Positive-ion metabolite profile of Chlamydomonas reinhardtii strain CC124 after 3 days in TAP medium

The green alga Chlamydomonas reinhardtii, strain CC124, was cultured for 3 days in liquid TAP (Tris-acetate-phosphate) medium under light. Cells were then pelleted, extracted with 80% methanol, and analysed by reverse-phase liquid chromatography-mass spectrometry in positive-ion mode. The work belongs to a survey of metabolic differences among nine Chlamydomonas strains over time, undertaken to guide engineering for triglyceride production.

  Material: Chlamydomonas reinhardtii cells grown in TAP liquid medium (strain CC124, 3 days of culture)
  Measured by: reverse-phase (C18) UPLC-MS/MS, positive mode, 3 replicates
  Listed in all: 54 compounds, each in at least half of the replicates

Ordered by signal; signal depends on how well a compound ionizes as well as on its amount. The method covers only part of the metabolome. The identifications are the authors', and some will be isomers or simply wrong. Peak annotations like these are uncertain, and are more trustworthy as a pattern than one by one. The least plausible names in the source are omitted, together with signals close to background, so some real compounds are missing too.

  Pheophorbide A
  Adenosine
  Arginine
  Glutamic acid
  Proline
  Lysine
  Methionine
  Tyrosine
  Glutamine
  Histidine
  Alanine
  Glucose
  Putrescine
  Glycerophosphoglycerol
  Galactosylglycerol
  Aspartic acid
  Methionine sulfoxide
  Pheophorbide b
  Nicotinic acid
  Hypoxanthine
  Xanthine
  AMP
  Antheraxanthin
  S-Adenosylmethionine
  Pyroglutamic acid
  MGDG 16:0_18:2
  Glycerophosphocholine
  Uracil
  Argininosuccinic acid
  CMP
  Nicotinamide
  GMP
  Guanine
  PA 14:0_18:2
  5'-Methylthioadenosine
  UMP
  MG 18:1
  S-Adenosylhomocysteine
  Glycerophosphoinositol
  Cytosine
  Adenine
  Pantothenic acid
  Deoxyadenosine
  Uridine or Pseudouridine
  MG 18:3
  Inosine
  Spermidine
  N-Acetylglutamic acid
  DG 16:1_18:3
  DG 18:2_18:3
  Glutathione
  Protoporphyrin IX
  Cytidine
  NAD+

Pheophorbide A, a chlorophyll degradation product, dominates the list, with pheophorbide b also detected, as is protoporphyrin IX, a precursor in chlorophyll biosynthesis. Pheophorbides can form from chlorophyll during extraction as well as in living cells, so their level may partly reflect sample handling. Photosynthetic lipids and pigments such as MGDG 16:0_18:2 and antheraxanthin are also present, along with the polyamines putrescine and spermidine.